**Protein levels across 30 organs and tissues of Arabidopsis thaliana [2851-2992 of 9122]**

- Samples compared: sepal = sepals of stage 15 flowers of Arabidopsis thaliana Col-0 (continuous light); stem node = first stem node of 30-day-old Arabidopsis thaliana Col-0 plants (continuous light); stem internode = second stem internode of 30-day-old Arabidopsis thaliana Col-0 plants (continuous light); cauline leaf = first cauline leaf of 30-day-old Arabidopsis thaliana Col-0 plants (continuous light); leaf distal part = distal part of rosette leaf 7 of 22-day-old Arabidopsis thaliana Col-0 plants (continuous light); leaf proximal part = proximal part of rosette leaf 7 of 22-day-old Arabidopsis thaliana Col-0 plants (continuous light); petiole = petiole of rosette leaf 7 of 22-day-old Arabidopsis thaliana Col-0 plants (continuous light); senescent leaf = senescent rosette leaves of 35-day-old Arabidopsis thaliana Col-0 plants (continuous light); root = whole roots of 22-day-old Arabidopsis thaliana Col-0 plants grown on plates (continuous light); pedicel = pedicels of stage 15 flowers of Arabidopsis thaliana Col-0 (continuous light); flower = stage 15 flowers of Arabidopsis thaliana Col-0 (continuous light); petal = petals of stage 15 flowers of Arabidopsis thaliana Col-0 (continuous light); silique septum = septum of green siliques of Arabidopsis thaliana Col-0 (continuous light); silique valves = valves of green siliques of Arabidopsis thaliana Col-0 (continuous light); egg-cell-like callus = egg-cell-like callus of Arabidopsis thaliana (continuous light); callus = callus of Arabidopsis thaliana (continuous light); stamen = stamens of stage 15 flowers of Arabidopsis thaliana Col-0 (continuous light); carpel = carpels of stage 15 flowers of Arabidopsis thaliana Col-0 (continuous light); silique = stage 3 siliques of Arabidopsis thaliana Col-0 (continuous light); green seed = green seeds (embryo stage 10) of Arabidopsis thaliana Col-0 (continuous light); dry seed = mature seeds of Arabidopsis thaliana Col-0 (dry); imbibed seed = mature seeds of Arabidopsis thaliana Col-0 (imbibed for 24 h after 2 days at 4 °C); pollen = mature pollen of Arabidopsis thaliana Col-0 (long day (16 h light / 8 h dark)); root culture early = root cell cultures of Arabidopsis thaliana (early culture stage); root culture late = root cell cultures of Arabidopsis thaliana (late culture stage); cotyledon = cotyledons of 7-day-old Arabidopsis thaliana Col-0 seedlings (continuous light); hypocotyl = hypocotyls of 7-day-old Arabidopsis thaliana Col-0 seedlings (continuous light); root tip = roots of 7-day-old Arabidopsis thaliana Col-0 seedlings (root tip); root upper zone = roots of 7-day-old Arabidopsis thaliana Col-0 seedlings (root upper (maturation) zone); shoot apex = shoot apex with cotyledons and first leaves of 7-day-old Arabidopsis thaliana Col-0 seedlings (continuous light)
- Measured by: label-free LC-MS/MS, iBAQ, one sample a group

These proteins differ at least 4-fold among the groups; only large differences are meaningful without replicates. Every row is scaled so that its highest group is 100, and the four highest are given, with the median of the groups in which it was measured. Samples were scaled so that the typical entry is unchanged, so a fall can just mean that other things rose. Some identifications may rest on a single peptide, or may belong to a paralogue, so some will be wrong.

| Gene name | Protein | Levels |
| --- | --- | --- |
| SPS2 | Probable sucrose-phosphate synthase 2 | pollen (100), root culture late (33), stamen (29), root culture early (27), median of 30 (9) |
| RHIP1 | RGS1-HXK1-interacting protein 1 | pollen (100), egg-cell-like callus (46), dry seed (38), root culture late (37), median of 30 (20) |
| IGPS | Indole-3-glycerol phosphate synthase, chloroplastic | senescent leaf (100), root culture late (98), egg-cell-like callus (55), cauline leaf (53), median of 30 (23) |
| At2g46300 | Late embryogenesis abundant (LEA) hydroxyproline-rich glycoprotein family | pollen (100), stamen (16), flower (2), petal (2), median of 11 (<1) |
| At4g15770 | At4g15770 | root culture early (100), root culture late (58), callus (33), egg-cell-like callus (29), median of 29 (8) |
| CHX15 | Cation/H(+) antiporter 15 | pollen (100), stamen (18), petal (3), flower (3), median of 29 (<1) |
| RPP1A | Large ribosomal subunit protein P1w | dry seed (100), root culture early (68), pollen (54), imbibed seed (46), median of 30 (25) |
| At2g30670 | Tropinone reductase homolog At2g30670 | callus (100), root culture early (<1), root culture late (<1), pedicel (<1), median of 5 (<1) |
| ADNT1 | Mitochondrial adenine nucleotide transporter ADNT1 | root culture early (100), root tip (93), root upper zone (92), senescent leaf (71), median of 30 (32) |
| G6PD2 | Glucose-6-phosphate 1-dehydrogenase 2, chloroplastic | root culture late (100), root upper zone (75), root (70), root tip (65), median of 30 (17) |
| At1g12150 | WEB family protein At1g12150 | pollen (100), stamen (6), petal (2), root culture early (1), median of 30 (<1) |
| LCR62 | Putative defensin-like protein 170 | dry seed (100), green seed (67), imbibed seed (10), silique septum (7), median of 15 (<1) |
| TOM5 | Mitochondrial import receptor subunit TOM5 homolog | leaf proximal part (100), egg-cell-like callus (43), leaf distal part (42), root culture early (37), median of 30 (14) |
| At5g04885 | Uncharacterized protein At5g04885 | dry seed (100), imbibed seed (92), callus (78), carpel (59), median of 30 (18) |
| At5g18850 | Low-density receptor-like protein | pollen (100), stamen (13), pedicel (11), root culture late (7), median of 29 (3) |
| UGD1 | UDP-glucose 6-dehydrogenase 1 | pollen (100), green seed (54), stamen (21), flower (13), median of 30 (3) |
| PFK5 | ATP-dependent 6-phosphofructokinase 5, chloroplastic | silique septum (100), senescent leaf (77), stem node (66), root upper zone (64), median of 30 (41) |
| SRC2 | Protein SRC2 homolog | senescent leaf (100), imbibed seed (90), dry seed (74), egg-cell-like callus (71), median of 30 (27) |
| DIR7 | Dirigent protein 7 | callus (100), stem node (24), hypocotyl (22), silique septum (21), median of 28 (5) |
| AOC3 | Allene oxide cyclase 3, chloroplastic | egg-cell-like callus (100), senescent leaf (50), callus (47), green seed (42), median of 30 (17) |
| VIK | Serine/threonine-protein kinase VIK | pollen (100), silique valves (41), leaf distal part (37), petal (37), median of 30 (27) |
| RDL4 | Probable cysteine protease RDL4 | imbibed seed (100), dry seed (80), root upper zone (11), root (10), median of 29 (<1) |
| sks17 |  | egg-cell-like callus (100), callus (96), hypocotyl (72), root upper zone (57), median of 30 (18) |
| EMB2731 | ER membrane protein complex subunit 8/9 homolog | pollen (100), root tip (40), dry seed (40), stamen (36), median of 30 (25) |
| DAPB1 | 4-hydroxy-tetrahydrodipicolinate reductase 1, chloroplastic | shoot apex (100), cotyledon (84), pollen (72), leaf proximal part (72), median of 30 (35) |
| At4g35360 | Pantothenate kinase | pollen (100), senescent leaf (41), silique valves (34), cauline leaf (33), median of 30 (17) |
| At3g48460 | GDSL esterase/lipase At3g48460 | petal (100), stamen (40), silique valves (24), flower (21), median of 30 (8) |
| At1g33040 | Nascent polypeptide-associated complex subunit alpha-like protein 5 | root culture early (100), shoot apex (75), cotyledon (70), carpel (59), median of 30 (23) |
| LGALDH | L-galactose dehydrogenase | imbibed seed (100), dry seed (81), cotyledon (58), petiole (42), median of 30 (19) |
| AAE11 | Butyrate--CoA ligase AAE11, peroxisomal | petal (100), sepal (84), stamen (36), flower (24), median of 28 (<1) |
| At5g66590 | (thale cress) hypothetical protein | petal (100), stamen (74), carpel (53), silique (49), median of 29 (5) |
| PRK3 | Pollen receptor-like kinase 3 | pollen (100), stamen (17), flower (3), petal (2), median of 29 (<1) |
| At5g12410 | THUMP domain-containing protein | root culture early (100), root culture late (79), egg-cell-like callus (31), root tip (29), median of 30 (9) |
| HDT1 | Histone deacetylase HDT1 | callus (100), root culture early (94), root upper zone (84), egg-cell-like callus (71), median of 30 (17) |
| At2g26230 | Uricase | imbibed seed (100), silique septum (87), pollen (86), green seed (80), median of 30 (32) |
| At2g33410 | RRM domain-containing protein | dry seed (100), green seed (87), root culture early (75), callus (74), median of 30 (29) |
| RANBP1C | Ran-binding protein 1 homolog c | imbibed seed (100), dry seed (77), egg-cell-like callus (68), callus (65), median of 30 (29) |
| XTH32 | Probable xyloglucan endotransglucosylase/hydrolase protein 32 | stem node (100), stem internode (80), hypocotyl (48), petiole (41), median of 29 (4) |
| RER3 | Protein RETICULATA-RELATED 3, chloroplastic | silique septum (100), egg-cell-like callus (54), imbibed seed (51), hypocotyl (48), median of 30 (22) |
| AT3G59870 |  | cauline leaf (100), leaf proximal part (73), cotyledon (57), silique valves (56), median of 30 (14) |
| EXLA3 | Expansin-like A3 | egg-cell-like callus (100), callus (14), root culture late (12), stem node (5), median of 20 (<1) |
| At5g48790 | LOW PSII ACCUMULATION protein (DUF1995) | cauline leaf (100), cotyledon (80), leaf distal part (56), silique valves (52), median of 30 (5) |
| MIC10 | MICOS complex subunit MIC10 | pollen (100), cauline leaf (49), stamen (48), silique valves (47), median of 30 (31) |
| At3g14220 | GDSL esterase/lipase At3g14220 | root (100), callus (95), root upper zone (93), root tip (75), median of 30 (6) |
| RPS8B | Small ribosomal subunit protein eS8y | pollen (100), root culture early (60), stamen (16), root culture late (7), median of 28 (<1) |
| OOP | Organellar oligopeptidase A, chloroplastic/mitochondrial | cauline leaf (100), cotyledon (91), leaf proximal part (85), pollen (81), median of 30 (45) |
| MORF8 | Multiple organellar RNA editing factor 8, chloroplastic/mitochondrial | egg-cell-like callus (100), callus (80), root culture early (70), root culture late (62), median of 30 (33) |
| UGT87A2 | UDP-glycosyltransferase 87A2 | senescent leaf (100), callus (76), root culture late (41), root culture early (32), median of 30 (6) |
| At1g69510 | cAMP-regulated phosphoprotein 19-related protein | pollen (100), root tip (40), stem node (34), stem internode (29), median of 30 (18) |
| GRF9 | 14-3-3-like protein GF14 mu | leaf distal part (100), leaf proximal part (94), petiole (75), dry seed (72), median of 30 (45) |
| At5g16400 | Thioredoxin F2, chloroplastic | cauline leaf (100), dry seed (89), leaf distal part (57), cotyledon (55), median of 30 (20) |
| FMOGS-OX1 | Flavin-containing monooxygenase FMO GS-OX1 | silique septum (100), stem node (55), petiole (52), hypocotyl (39), median of 30 (<1) |
| BIP1 | Heat shock 70 kDa protein BIP1 | pollen (100), green seed (84), imbibed seed (78), dry seed (72), median of 30 (38) |
| GAUT9 | Probable galacturonosyltransferase 9 | pollen (100), petiole (26), stamen (22), leaf distal part (21), median of 30 (8) |
| TL20.3 | Thylakoid lumenal protein TL20.3, chloroplastic | cotyledon (100), cauline leaf (92), leaf proximal part (66), leaf distal part (64), median of 30 (9) |
| SPT16 | FACT complex subunit SPT16 | root culture late (100), root culture early (90), egg-cell-like callus (40), callus (40), median of 30 (11) |
| At2g43945 | Cysteine sulfinate desulfinase/cysteine desulfurase and related enzymes | leaf proximal part (100), cauline leaf (91), senescent leaf (79), cotyledon (64), median of 30 (12) |
| UGT74D1 | UDP-glycosyltransferase 74D1 | hypocotyl (100), cotyledon (75), sepal (64), root upper zone (61), median of 30 (29) |
| At2g17695 | UPF0548 protein At2g17695 | silique valves (100), cotyledon (95), cauline leaf (91), leaf proximal part (63), median of 30 (6) |
| ABCI8 | Iron-sulfur cluster assembly SufBD family protein ABCI8, chloroplastic | cotyledon (100), leaf distal part (62), leaf proximal part (54), shoot apex (52), median of 30 (15) |
| PDK | [Pyruvate dehydrogenase (acetyl-transferring)] kinase, mitochondrial | pollen (100), cauline leaf (45), senescent leaf (35), sepal (31), median of 30 (15) |
| At2g21390 | Coatomer subunit alpha-2 | pollen (100), green seed (51), stem internode (49), stem node (48), median of 30 (34) |
| CLB | Calcium-dependent lipid-binding protein | dry seed (100), silique valves (90), imbibed seed (83), pollen (75), median of 30 (43) |
| Y3IP1 | Ycf3-interacting protein 1, chloroplastic | cotyledon (100), cauline leaf (84), shoot apex (70), leaf proximal part (52), median of 30 (7) |
| PME44 | Probable pectinesterase/pectinesterase inhibitor 44 | silique valves (100), silique septum (90), cauline leaf (81), senescent leaf (71), median of 30 (24) |
| CYP72A7 |  | imbibed seed (100), root culture late (18), callus (18), egg-cell-like callus (13), median of 29 (2) |
| ACA8 | Calcium-transporting ATPase 8, plasma membrane-type | silique septum (100), dry seed (99), imbibed seed (95), green seed (81), median of 30 (44) |
| EIF2B | Eukaryotic translation initiation factor 2 subunit beta | pollen (100), imbibed seed (90), leaf proximal part (88), callus (72), median of 30 (37) |
| RABA2B | Ras-related protein RABA2b | pollen (100), stamen (16), dry seed (6), flower (5), median of 30 (1) |
| A39 | Aspartic proteinase 39 | pollen (100), stamen (23), green seed (7), flower (5), median of 22 (2) |
| PAL4 | Phenylalanine ammonia-lyase 4 | green seed (100), stem node (60), stem internode (59), stamen (55), median of 30 (5) |
| RABH1E | Ras-related protein RABH1e | pollen (100), stamen (34), flower (6), root tip (5), median of 29 (1) |
| CEL1 | Endoglucanase 8 | silique septum (100), silique (81), carpel (81), flower (47), median of 30 (9) |
| GT11 | Probable xyloglucan galactosyltransferase GT11 | pollen (100), stamen (12), callus (3), flower (2), median of 28 (<1) |
| NUDT1 | Nudix hydrolase 1 | egg-cell-like callus (100), imbibed seed (46), root culture late (44), root culture early (40), median of 30 (23) |
| At2g44640 | Expressed protein | cauline leaf (100), shoot apex (97), cotyledon (87), leaf proximal part (84), median of 30 (32) |
| At5g23400 | (thale cress) hypothetical protein | silique septum (100), green seed (80), imbibed seed (59), silique valves (58), median of 30 (14) |
| LKR/SDH | Alpha-aminoadipic semialdehyde synthase | silique valves (100), sepal (76), stamen (76), silique septum (63), median of 30 (8) |
| At3g15180 | ARM repeat superfamily protein | dry seed (100), imbibed seed (63), egg-cell-like callus (31), root culture early (16), median of 30 (6) |
| XCP2 | Cysteine protease XCP2 | stem internode (100), stem node (90), pedicel (56), sepal (38), median of 29 (13) |
| KTI1 | Kunitz trypsin inhibitor 1 | root (100), root upper zone (73), hypocotyl (24), root tip (23), median of 20 (<1) |
| RLP29 | Receptor like protein 29 | stem internode (100), pedicel (88), stem node (85), carpel (49), median of 30 (3) |
| S40-1 | Protein S40-1 | pollen (100), root culture early (49), stamen (27), senescent leaf (21), median of 25 (4) |
| At3g06530 | Uncharacterized protein At3g06530 | dry seed (100), root culture early (36), root culture late (16), callus (12), median of 30 (2) |
| At1g62210 | (thale cress) hypothetical protein | green seed (100), imbibed seed (49), dry seed (46), silique septum (8), median of 18 (<1) |
| At4g39110 | Probable receptor-like protein kinase At4g39110 | pollen (100), stamen (23), imbibed seed (9), flower (4), median of 25 (<1) |
| SLY1 | SEC1 family transport protein SLY1 | pollen (100), imbibed seed (47), stamen (45), senescent leaf (43), median of 30 (26) |
| HDT2 | Histone deacetylase HDT2 | callus (100), root culture early (89), egg-cell-like callus (80), root culture late (75), median of 30 (24) |
| LOG8 | Cytokinin riboside 5'-monophosphate phosphoribohydrolase LOG8 | stem node (100), stem internode (91), senescent leaf (84), cauline leaf (72), median of 30 (15) |
| At5g03820 | GDSL esterase/lipase At5g03820 | imbibed seed (100), dry seed (86), green seed (54), hypocotyl (2), median of 25 (<1) |
| CPK34 | Calcium-dependent protein kinase 34 | pollen (100), stamen (18), flower (3), petal (2), median of 18 (<1) |
| CLPT1 | ATP-dependent Clp protease ATP-binding subunit CLPT1, chloroplastic | cauline leaf (100), pedicel (88), leaf distal part (88), leaf proximal part (88), median of 30 (29) |
| PME32 | Probable pectinesterase/pectinesterase inhibitor 32 | petal (100), dry seed (43), imbibed seed (40), sepal (36), median of 30 (5) |
| AOX1B | Ubiquinol oxidase 1b, mitochondrial | pollen (100), egg-cell-like callus (32), sepal (28), root culture early (27), median of 30 (4) |
| AT5G47860 |  | silique valves (100), senescent leaf (96), sepal (48), silique septum (46), median of 30 (10) |
| At3g17930 | DAC | cotyledon (100), leaf distal part (59), leaf proximal part (58), shoot apex (54), median of 30 (9) |
| RAF1.2 | Rubisco accumulation factor 1.2, chloroplastic | cotyledon (100), leaf distal part (78), shoot apex (72), leaf proximal part (44), median of 30 (5) |
| THA2 | Probable low-specificity L-threonine aldolase 2 | silique septum (100), callus (81), sepal (68), silique valves (39), median of 29 (21) |
| At1g20120 | GDSL esterase/lipase At1g20120 | silique valves (100), pollen (44), stamen (8), silique septum (2), median of 21 (<1) |
| UBC28 | Ubiquitin-conjugating enzyme E2 28 | root culture early (100), root culture late (52), root tip (27), root upper zone (20), median of 29 (12) |
| SPS1 | Sucrose-phosphate synthase 1 | silique valves (100), sepal (91), senescent leaf (83), silique septum (73), median of 30 (35) |
| At4g33820 | Endo-1,4-beta-xylanase 5-like | green seed (100), imbibed seed (58), dry seed (53), silique septum (4), median of 30 (<1) |
| PHT1-7 | Probable inorganic phosphate transporter 1-7 | pollen (100), stamen (12), flower (3), petal (2), median of 15 (<1) |
| RABA1E | Ras-related protein RABA1e | pollen (100), petiole (44), root tip (42), cotyledon (41), median of 30 (29) |
| PGLP2 | Phosphoglycolate phosphatase 2 | pollen (100), egg-cell-like callus (33), stamen (32), silique septum (23), median of 30 (14) |
| At4g23560 | Endoglucanase 20 | stamen (100), silique septum (63), dry seed (50), imbibed seed (45), median of 29 (<1) |
| SRP19 | Signal recognition particle 19 kDa protein | pollen (100), dry seed (75), root upper zone (64), imbibed seed (60), median of 30 (26) |
| ndhS | NAD(P)H-quinone oxidoreductase subunit S, chloroplastic | cauline leaf (100), leaf proximal part (93), cotyledon (81), leaf distal part (69), median of 29 (10) |
| UBL5 | Ubiquitin-like protein 5 | green seed (100), dry seed (73), root culture early (37), imbibed seed (35), median of 30 (9) |
| GLDH | L-galactono-1,4-lactone dehydrogenase, mitochondrial | pollen (100), senescent leaf (76), imbibed seed (73), callus (66), median of 30 (37) |
| At1g30880 | Uncharacterized protein | root culture early (100), dry seed (60), root culture late (48), carpel (39), median of 14 (15) |
| FAHD1 | Oxaloacetate tautomerase FAHD1, mitochondrial | dry seed (100), imbibed seed (99), senescent leaf (71), pollen (56), median of 30 (16) |
| At1g55265 | Uncharacterized protein | senescent leaf (100), silique septum (91), silique valves (72), petal (50), median of 30 (5) |
| At5g65840 | Thioredoxin superfamily protein | cauline leaf (100), leaf proximal part (62), cotyledon (58), leaf distal part (52), median of 30 (9) |
| S-ACP-DES5 | Stearoyl-[acyl-carrier-protein] 9-desaturase 5, chloroplastic | green seed (100), root culture late (30), imbibed seed (20), petal (18), median of 30 (11) |
| RPL18AD | Large ribosomal subunit protein eL20w | pollen (100), root tip (40), cotyledon (29), shoot apex (25), median of 30 (13) |
| CKS2 | Cyclin-dependent kinases regulatory subunit 2 | root culture early (100), egg-cell-like callus (29), root tip (27), silique (27), median of 30 (10) |
| PME59 | Probable pectinesterase/pectinesterase inhibitor 59 | green seed (100), dry seed (59), imbibed seed (46), silique valves (19), median of 30 (<1) |
| TFCA | Tubulin-folding cofactor A | pollen (100), silique (59), dry seed (57), stem internode (36), median of 30 (15) |
| KEA1 | K(+) efflux antiporter 1, chloroplastic | cotyledon (100), cauline leaf (69), leaf proximal part (60), shoot apex (52), median of 30 (9) |
| PYRD | Dihydroorotate dehydrogenase (quinone), mitochondrial | pollen (100), callus (89), root culture early (87), root culture late (62), median of 30 (25) |
| BAM2 | Beta-amylase 2, chloroplastic | cauline leaf (100), sepal (85), silique valves (60), pedicel (58), median of 30 (17) |
| HOP1 | Hsp70-Hsp90 organizing protein 1 | egg-cell-like callus (100), root tip (84), root culture early (73), shoot apex (68), median of 30 (40) |
| CLO | 110 kDa U5 small nuclear ribonucleoprotein component CLO | egg-cell-like callus (100), callus (71), root culture early (71), root culture late (56), median of 30 (33) |
| At3g11800 | (thale cress) hypothetical protein | stem internode (100), silique septum (84), stem node (76), silique valves (62), median of 30 (33) |
| ECT2 | YTH domain-containing protein ECT2 | root culture early (100), root tip (54), root upper zone (48), root (38), median of 30 (17) |
| At1g72175 | E3 ubiquitin-protein ligase RNF170-like protein (DUF 1232) | leaf distal part (100), imbibed seed (18), root culture late (15), egg-cell-like callus (12), median of 30 (7) |
| At1g01630 | Putative polyphosphoinositide binding protein | petal (100), pollen (24), stamen (17), sepal (17), median of 29 (5) |
| BRN1 | RNA-binding protein BRN1 | pollen (100), cotyledon (32), cauline leaf (28), imbibed seed (28), median of 30 (11) |
| At5g35970 | AT5G35970 protein | cotyledon (100), cauline leaf (58), shoot apex (40), leaf proximal part (35), median of 30 (3) |
| At1g05350 | Ubiquitin-like modifier-activating enzyme 5 | pollen (100), imbibed seed (70), green seed (55), leaf proximal part (41), median of 30 (25) |
| At2g17340 | Damage-control phosphatase At2g17340 | cotyledon (100), cauline leaf (63), sepal (57), leaf distal part (51), median of 30 (18) |
| FDC2 | Ferredoxin C 2, chloroplastic | cotyledon (100), shoot apex (69), cauline leaf (61), leaf distal part (53), median of 24 (10) |
| At3g28510 | AAA-ATPase At3g28510 | callus (100), root culture late (54), senescent leaf (3), root (2), median of 29 (<1) |
| TBL40 | Protein trichome birefringence-like 40 | silique septum (100), senescent leaf (39), stamen (32), root culture late (29), median of 30 (6) |
| At3g05150 | Sugar transporter ERD6-like 8 | pollen (100), petiole (55), cotyledon (45), stem internode (33), median of 30 (1) |
| MPK3 | Mitogen-activated protein kinase 3 | senescent leaf (100), cauline leaf (87), leaf proximal part (82), leaf distal part (76), median of 30 (22) |
| SDR3c | Short-chain dehydrogenase reductase 3c | imbibed seed (100), dry seed (70), green seed (24), pollen (10), median of 17 (<1) |
| PDAT1 | Phospholipid:diacylglycerol acyltransferase 1 | pollen (100), stamen (30), sepal (27), cauline leaf (27), median of 30 (14) |
| At2g22941 | Putative defensin-like protein 191 | pollen (100), stamen (12), flower (2), petal (<1), median of 5 (2) |
| XBCP3 |  | senescent leaf (100), silique valves (90), silique septum (57), stem node (54), median of 30 (23) |
| MSRB1 | Peptide methionine sulfoxide reductase B1, chloroplastic | cotyledon (100), shoot apex (56), leaf proximal part (46), cauline leaf (43), median of 30 (6) |